Small molecules in black soybeans after five days of mold growth during Sojae Semen Praeparatum fermentation (Glycine max), negative-ion LC-MS

Sojae Semen Praeparatum is a traditional Chinese fermented black soybean product. Beans that have absorbed a herbal decoction are steamed and then left to ferment for five days, until yellow mold mycelia cover them. This sample is that pre-fermentation endpoint: whole beans together with their microbial community, extracted with aqueous methanol and profiled by untargeted reverse-phase liquid chromatography–mass spectrometry in negative ion mode. Compound names are putative annotations.

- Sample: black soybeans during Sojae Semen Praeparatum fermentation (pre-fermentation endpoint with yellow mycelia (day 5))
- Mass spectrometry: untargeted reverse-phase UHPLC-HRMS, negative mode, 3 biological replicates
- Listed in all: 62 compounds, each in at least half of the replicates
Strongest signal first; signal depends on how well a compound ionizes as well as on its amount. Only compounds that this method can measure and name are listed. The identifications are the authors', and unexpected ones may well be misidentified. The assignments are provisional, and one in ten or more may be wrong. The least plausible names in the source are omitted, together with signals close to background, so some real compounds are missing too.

| rank | name |
| --- | --- |
| 1 | Mannitol |
| 2 | LPE 18:2 |
| 3 | LPI 18:2 |
| 4 | LPA 18:1 |
| 5 | Sucrose |
| 6 | Raffinose |
| 7 | LPE 18:1 |
| 8 | Arabitol |
| 9 | Histidine |
| 10 | Soyasaponin I |
| 11 | Glutamine |
| 12 | Oxalic acid |
| 13 | Stearic acid |
| 14 | AMP |
| 15 | 2-Isopropylmalic acid |
| 16 | Galactose |
| 17 | LPI 18:1 |
| 18 | Aspartic acid |
| 19 | Threonine |
| 20 | 9,12,13-Trihydroxy-15-octadecenoic acid |
| 21 | Proline |
| 22 | Arabinonic acid |
| 23 | Pantothenic acid |
| 24 | Asparagine |
| 25 | Malic acid |
| 26 | Leu-Ala |
| 27 | LPG 16:0 |
| 28 | LPI 16:0 |
| 29 | 2-Hydroxyglutaric acid |
| 30 | 2-Aminoadipic acid |
| 31 | Tyrosine |
| 32 | Arginine |
| 33 | Serine |
| 34 | Pro-Leu |
| 35 | Gly-Leu |
| 36 | Thymidine |
| 37 | Inosine |
| 38 | Phenyllactic acid |
| 39 | Glyceric acid |
| 40 | Azelaic acid |
| 41 | N-Acetylalanine |
| 42 | Uridine |
| 43 | Val-Pro |
| 44 | Benzoic acid |
| 45 | Adenine |
| 46 | Arachidic acid |
| 47 | 9,10-DiHOME |
| 48 | LPA 18:0 |
| 49 | Phe-Ala |
| 50 | Tyr-Ala |
| 51 | Ferulic acid |
| 52 | Val-Gln |
| 53 | Pyridoxine |
| 54 | Val-Phe |
| 55 | Glycine |
| 56 | Guanosine |
| 57 | Indole-3-acetic acid |
| 58 | Gly-Phe |
| 59 | Indolelactic acid |
| 60 | Guanine |
| 61 | FAD |
| 62 | Formononetin |

Mannitol and arabitol, sugar alcohols that filamentous fungi make in quantity, rank high. So do lysophospholipids such as LPE 18:2, LPI 18:2 and LPA 18:1, and short dipeptides such as Leu-Ala and Pro-Leu appear. The material mixes plant and microbial metabolism, so the source of any one compound cannot be assigned.